== Lipids identified in cultured Bombyx mori BmN cells infected with nucleopolyhedrovirus ==

BmN is a silkworm (Bombyx mori) ovary-derived cell line that is widely used to grow Bombyx mori nucleopolyhedrovirus (BmNPV), a baculovirus that causes heavy losses in sericulture. These cells were stably transfected either to overexpress apolipophorin-III, an insect exchangeable apolipoprotein involved in lipid transport and immune recognition, or with an empty vector. Both lines were infected with BmNPV and harvested two days later. Lipids were extracted from the washed cells and identified by reverse-phase liquid chromatography–mass spectrometry in positive ion mode.

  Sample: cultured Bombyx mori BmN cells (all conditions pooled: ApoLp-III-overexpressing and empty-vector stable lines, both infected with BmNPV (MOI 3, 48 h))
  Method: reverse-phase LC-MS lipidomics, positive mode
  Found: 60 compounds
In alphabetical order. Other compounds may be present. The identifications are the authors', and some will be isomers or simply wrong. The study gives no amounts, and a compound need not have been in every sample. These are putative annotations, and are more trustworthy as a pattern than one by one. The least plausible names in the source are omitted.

CAR 16:0; CAR 16:1; CAR 18:0; CAR 18:1; CAR 18:2; CL 72:2; CL 72:4; Coenzyme Q9; DG 16:0_16:1; DG 16:0_18:1; DG 16:1_18:1; DG 18:1_18:1; DG 18:1_18:2; LPC 14:0; LPC 16:0; LPC 18:0; PC 32:0; PC 32:2; PC 34:3; PC 36:3; PC 36:5; PC 36:6; PC 38:4; PC 38:5; PC 38:6; PE 18:1_18:1; PE 18:1_20:4.
PE P-16:0_16:1; PE P-16:0_20:4; PE P-18:0_16:1; PE P-18:0_18:1; PE P-18:0_18:2; PE P-18:0_20:4; PG 18:1_18:1; PS 18:0_18:1; PS 18:0_20:3; SM 42:1;O2; Sphingosine; TG 14:0_16:0_16:0; TG 14:0_16:0_16:1; TG 16:0_16:0_16:0; TG 16:0_16:0_16:1; TG 16:0_16:0_18:0; TG 16:0_16:0_18:1; TG 16:0_16:1_16:1; TG 16:0_16:1_18:1; TG 16:0_16:1_18:2; TG 16:0_18:0_18:0; TG 16:0_18:0_18:1; TG 16:0_18:1_18:1; TG 16:1_16:1_16:1; TG 16:1_16:1_18:1; TG 16:1_16:1_18:2; TG 16:1_18:1_18:1.
TG 16:1_18:1_18:2; TG 16:1_18:1_18:3; TG 18:0_18:0_18:1; TG 18:0_18:1_18:1; TG 18:1_18:1_18:1; TG 18:1_18:1_18:2.

The identifications span storage lipids (many triacylglycerols and several diacylglycerols), membrane phospholipids including ethanolamine plasmalogens, mitochondrial cardiolipins and coenzyme Q9, and long-chain acylcarnitines. The cells were grown in medium with fetal bovine serum, so polyunsaturated species with 20:4 chains and sphingomyelin may partly reflect uptake from the serum rather than insect synthesis. Insects normally make ceramide phosphoethanolamine rather than sphingomyelin.